BMP 40:7

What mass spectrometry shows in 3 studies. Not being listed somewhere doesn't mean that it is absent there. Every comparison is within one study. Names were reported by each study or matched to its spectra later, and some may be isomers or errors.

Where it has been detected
* CHO-K1 cells (Cricetulus griseus)	1 study
* heart left ventricle (Homo sapiens)	1 study
* heart (Mus musculus)	1 study